**GlcCer 18:1;O2/16:0**

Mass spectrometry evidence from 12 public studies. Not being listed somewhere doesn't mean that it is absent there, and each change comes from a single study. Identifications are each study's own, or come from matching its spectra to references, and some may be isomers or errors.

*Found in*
- colon (Mus musculus) | 2 studies
- CHO cells (Cricetulus griseus) | 1 study
- NCI-H2452 cells (Homo sapiens) | 1 study
- blood serum (Homo sapiens) | 1 study
- blood plasma (Homo sapiens) | 1 study
- activated T cells (Homo sapiens) | 1 study
- epidermis (Mus musculus) | 1 study
- liver (Mus musculus) | 1 study
- hematopoietic stem cells (Mus musculus) | 1 study
- blood serum (Mus musculus) | 1 study
- macrophages (Mus musculus) | 1 study